## Metabolite changes in Arabidopsis thaliana seedlings after 5 h at 45 °C

Whole 11-day-old Arabidopsis thaliana Col-0 seedlings grown on agar plates were held at 45 °C for 5 h and compared with seedlings kept at 22 °C. This heat treatment was chosen to be severe but sub-lethal: it reduces fresh weight and root growth, but the seedlings survive. Polar metabolites were measured by hydrophilic-interaction LC-MS.

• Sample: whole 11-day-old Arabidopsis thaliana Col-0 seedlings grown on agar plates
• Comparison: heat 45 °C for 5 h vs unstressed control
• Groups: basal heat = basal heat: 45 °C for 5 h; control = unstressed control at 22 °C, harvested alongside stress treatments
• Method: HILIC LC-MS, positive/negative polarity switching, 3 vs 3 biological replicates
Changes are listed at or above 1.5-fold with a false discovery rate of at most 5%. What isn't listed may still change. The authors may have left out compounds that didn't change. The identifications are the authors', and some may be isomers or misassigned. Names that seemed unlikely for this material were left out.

Of 41 compounds tested, 18 were higher and 6 lower in “basal heat” than in “control”.

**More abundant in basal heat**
• Cysteine — 240×
• Tryptophan — 30×
• Tyrosine — 26×
• Leucine — 25×
• Guanine — 17×
• Phenylalanine — 16×
• Valine — 8.9×
• GABA — 5.7×
• Raffinose — 4.8×
• Adenosine — 4.4×
• Alanine — 4.2×
• Proline — 3.3×
• Maltose — 3.2×
• Threonine — 2.8×
• Adenine — 2.7×
• Histidine — 2.7×
• Glutamine — 1.5×
• Asparagine — 1.5×

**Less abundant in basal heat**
• Ornithine — 4×
• Citrulline — 3.5×
• 2-Oxoglutaric acid — 2.9×
• GMP — 2.2×
• Glucose 6-phosphate — 1.9×
• Serine — 1.6×

Cysteine rises most, and the aromatic (tryptophan, tyrosine, phenylalanine) and branched-chain (leucine, valine) amino acids also increase strongly. This fits bulk protein breakdown under heat. The urea-cycle intermediates ornithine and citrulline fall, as does 2-oxoglutarate.